Title: PC O-40:4

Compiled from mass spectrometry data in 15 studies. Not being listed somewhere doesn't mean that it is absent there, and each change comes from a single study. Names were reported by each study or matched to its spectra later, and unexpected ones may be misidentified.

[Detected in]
blood serum (Homo sapiens): 4 studies
blood plasma (Homo sapiens): 2 studies
peripheral blood mononuclear cells (Homo sapiens): 1 study
neuroblastoma PDX-derived organoid cells (Homo sapiens): 1 study
esophageal squamous cell carcinoma cells (Homo sapiens): 1 study
OVCAR-8 cells (Homo sapiens): 1 study
786-O cells (Homo sapiens): 1 study
monocyte-derived macrophages (Homo sapiens with Mycobacterium tuberculosis): 1 study
blood plasma (Macaca fascicularis with Plasmodium knowlesi): 1 study
bone marrow plasma (Macaca fascicularis with Plasmodium knowlesi): 1 study
blood plasma (Macaca mulatta with Plasmodium knowlesi): 1 study
gastrocnemius muscle (Mus musculus): 1 study
blood plasma (Rattus norvegicus): 1 study

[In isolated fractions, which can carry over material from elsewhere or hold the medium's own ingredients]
bone marrow, blood plasma (Macaca mulatta with Plasmodium knowlesi): 1 study